**Metabolites annotated in mouse serum by positive-mode HILIC mass spectrometry**

Serum from adult female wild-type mice and from mice lacking Mblac1 was extracted with cold methanol and analysed by hydrophilic interaction liquid chromatography with tandem mass spectrometry in positive ion mode. Mblac1 encodes an orphan metallo beta-lactamase of unknown substrate that binds ceftriaxone. The two genotypes are pooled on this page, which lists annotated compounds without amounts.

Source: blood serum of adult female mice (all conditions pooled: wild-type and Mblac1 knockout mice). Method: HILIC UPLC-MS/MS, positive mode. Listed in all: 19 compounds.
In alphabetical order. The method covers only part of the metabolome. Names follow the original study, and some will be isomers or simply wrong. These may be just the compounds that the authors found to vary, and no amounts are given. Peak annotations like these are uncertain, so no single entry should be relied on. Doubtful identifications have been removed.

3-Methylhistidine
7-Methylguanine
Asparagine
Aspartic acid
CAR 10:0
CAR 6:0
Citrulline
Histidine
Isoleucine
Kynurenine
LPE 16:0
LPE 20:4
Ornithine
Phenylacetylglycine
Taurocholic acid
Taurodeoxycholic acid
Trigonelline
Tryptophan
Uracil

The list is mostly amino acids and related nitrogen metabolites, including the urea cycle intermediates ornithine and citrulline, tryptophan with its breakdown product kynurenine, and 3-methylhistidine. Short and medium-chain acylcarnitines, lysophosphatidylethanolamines and taurine-conjugated bile acids are also present. Trigonelline usually comes from the diet.